# Metabolite changes in Camellia sinensis 'Fuding Dabaicha' shoots after 24 hours of withering

Tea shoots were withered at 30 °C and 47% relative humidity, as in white tea manufacture. After 24 hours they were compared with fresh, unwithered shoots of the same harvest. Hot-water extracts were analysed by untargeted LC-MS in positive ion mode.

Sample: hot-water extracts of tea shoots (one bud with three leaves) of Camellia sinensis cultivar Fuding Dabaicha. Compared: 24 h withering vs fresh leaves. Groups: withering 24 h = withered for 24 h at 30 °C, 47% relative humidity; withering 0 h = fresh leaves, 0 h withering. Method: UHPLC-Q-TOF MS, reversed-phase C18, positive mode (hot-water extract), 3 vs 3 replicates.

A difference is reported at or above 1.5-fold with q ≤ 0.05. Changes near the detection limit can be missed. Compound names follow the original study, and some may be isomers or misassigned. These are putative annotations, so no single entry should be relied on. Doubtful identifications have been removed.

Of 78 compounds tested, 17 were higher and 19 lower in “withering 24 h” than in “withering 0 h”.

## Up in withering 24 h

| Metabolite | Factor | Same direction in |
| --- | --- | --- |
| Tyrosine (tentative) | 17x | 3/3 |
| Theaflavin (tentative) | 15x | 3/3 |
| Valine (tentative) | 15x | 3/3 |
| Leucine (tentative) | 12x | 3/3 |
| Phenylalanine (tentative) | 12x | 3/3 |
| Lysine (tentative) | 10x | 3/3 |
| Proline (tentative) | 9.9x | 3/3 |
| Isoleucine (tentative) | 9x | 3/3 |
| N-(1-Deoxy-1-fructosyl)leucine | 8.6x | 3/3 |
| Tryptophan (tentative) | 3x | 3/3 |
| Histidine (tentative) | 2.8x | 3/3 |
| Theaflavin 3,3'-digallate (tentative) | 2.2x | 3/3 |
| Glycerophosphocholine | 2x | 3/3 |
| Rutin (tentative) | 1.9x | 3/3 |
| Threonine (tentative) | 1.8x | 3/3 |
| Epicatechin 3-O-(3-O-methylgallate) | 1.6x | 3/3 |
| GABA (tentative) | 1.6x | 3/3 |

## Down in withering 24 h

| Metabolite | Factor | Same direction in |
| --- | --- | --- |
| 1-Methylxanthine | 3.8x | 2/2 |
| Theasinensin C | 3x | 3/3 |
| Galloyl glucose | 2.9x | 3/3 |
| Theanine glucoside | 2.8x | 3/3 |
| Theasinensin F | 2.7x | 3/3 |
| ADP | 2.5x | 3/3 |
| Glutamic acid (tentative) | 2.3x | 3/3 |
| Gallocatechin (tentative) | 2.3x | 3/3 |
| Procyanidin B3 | 2.2x | 3/3 |
| Procyanidin C1 | 2x | 2/2 |
| Procyanidin B5 | 2x | 3/3 |
| Aspartic acid (tentative) | 1.8x | 3/3 |
| Gallocatechin gallate (tentative) | 1.8x | 3/3 |
| Catechin (tentative) | 1.8x | 3/3 |
| Epigallocatechin (tentative) | 1.8x | 3/3 |
| Epicatechin (tentative) | 1.7x | 3/3 |
| Adenosine (tentative) | 1.7x | 3/3 |
| Kaempferol 3-(6''-galloylglucoside) | 1.6x | 3/3 |
| Epicatechin 3-glucoside | 1.6x | 3/3 |

After a day of withering, several free amino acids (tyrosine, valine, leucine, phenylalanine, lysine, proline and isoleucine) are 9- to 17-fold higher, and theaflavin and the Amadori compound N-(1-deoxy-1-fructosyl)leucine have also accumulated. Several monomeric catechins, procyanidins, theasinensins C and F, glutamic and aspartic acid fall by roughly 1.6- to 3-fold.